**Positive-mode lipid profile of a Bacteroides fragilis P207 clsA deletion mutant compared with wild type**

Bacteroides fragilis is a common gut bacterium with two predicted cardiolipin synthase family enzymes, ClsA and ClsB. Both genes help the bacterium tolerate bile acids. These enzymes typically join phosphatidyl groups to make cardiolipin, a four-chain phospholipid, though some family members make other lipids. Here, late-log-phase cells of a clean clsA deletion strain and its wild-type parent were grown in supplemented brain heart infusion medium, extracted whole, and analysed by reversed-phase LC-MS in positive ion mode.

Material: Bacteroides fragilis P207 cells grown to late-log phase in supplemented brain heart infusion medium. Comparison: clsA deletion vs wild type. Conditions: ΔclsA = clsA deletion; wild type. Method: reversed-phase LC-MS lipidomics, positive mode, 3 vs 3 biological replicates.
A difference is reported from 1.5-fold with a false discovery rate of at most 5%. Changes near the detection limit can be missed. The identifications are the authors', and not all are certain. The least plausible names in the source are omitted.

Of 7 compounds tested, 1 was higher and none lower in “ΔclsA” than in “wild type”.

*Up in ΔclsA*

| metabolite | fold | consistent replicates |
| --- | --- | --- |
| CL 62:2 | 1.6× | 3/3 |

Only a handful of lipids passed into the comparison in this ionization mode. The one that passed the test for a difference is a cardiolipin, CL 62:2, which was higher in the clsA mutant. So loss of ClsA does not abolish this cardiolipin species, consistent with another enzyme making it. Lipid identities are annotations based on accurate mass and retention behaviour, not confirmed with authentic standards.